== PC O-16:0_16:0 ==

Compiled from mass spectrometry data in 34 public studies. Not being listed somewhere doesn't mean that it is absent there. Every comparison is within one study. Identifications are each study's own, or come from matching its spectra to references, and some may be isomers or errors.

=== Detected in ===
- blood plasma (Homo sapiens) [4 studies]
- blood serum (Homo sapiens) [3 studies]
- liver (Mus musculus) [3 studies]
- lung (Canis lupus familiaris) [1 study]
- lung (Canis lupus familiaris with Toxocara canis) [1 study]
- HCT116 cells (Homo sapiens) [1 study]
- HEK293T cells (Homo sapiens) [1 study]
- breast cancer xenograft (Homo sapiens with Mus musculus) [1 study]
- breast cancer xenograft (Homo sapiens with Mus musculus with Gallus gallus) [1 study]
- LIM1215 cells (Homo sapiens) [1 study]
- NCI-H460 cells (Homo sapiens) [1 study]
- HEC-1-B cells (Homo sapiens) [1 study]
- 786-O xenograft tumor (Homo sapiens with Mus musculus) [1 study]
- cortical organoids (Homo sapiens) [1 study]
- meningioma (Homo sapiens) [1 study]
- OVCAR-8 cells (Homo sapiens) [1 study]
- 786-O cells (Homo sapiens) [1 study]
- cerebral cortex (Homo sapiens) [1 study]
- corpus callosum (Homo sapiens) [1 study]
- PANC-1 cells (Homo sapiens) [1 study]
- SW1990 cells (Homo sapiens) [1 study]
- cancer-associated adipocytes (Mus musculus) [1 study]
- spleen B cells (Mus musculus) [1 study]
- colon (Mus musculus) [1 study]
- subcutaneous adipose tissue (Mus musculus) [1 study]
- kidney (Mus musculus) [1 study]
- testis (Mus musculus) [1 study]
- cerebral cortex (Mus musculus) [1 study]
- hippocampus (Mus musculus) [1 study]
- skeletal muscle satellite cells (Ovis aries) [1 study]
- left ventricle (Papio anubis) [1 study]
- liver (Sus scrofa) [1 study]

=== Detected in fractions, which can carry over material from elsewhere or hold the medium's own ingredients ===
- Huh7 cells, Golgi apparatus (Homo sapiens) [1 study]

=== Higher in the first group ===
- chick CAM engraftment vs ex vivo slice culture, day 9 — human primary triple-negative breast cancer patient-derived xenograft tumour tissue — 4.2-fold (n=3)
- day 9 vs day 2 on chick CAM, fresh fragments — human primary triple-negative breast cancer patient-derived xenograft tumour tissue — 2-fold (n=3)
- ischemia-reperfusion injury (45 days) vs uninjured, aged mice — kidneys of male C57BL/6J mice — 1.8-fold (n=3)
- aged (12 months) vs young (8 weeks), both after ischemia-reperfusion injury — kidneys of male C57BL/6J mice — 1.9-fold (n=3)

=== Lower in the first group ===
- ECI2 overexpression vs negative control vector — human HCT116 colorectal cancer cells — 1.7-fold (n=3)
- insulin adipogenic induction vs uninduced — cultured skeletal muscle satellite cells isolated from longissimus dorsi of 1-day-old Hu sheep — 3-fold (n=6)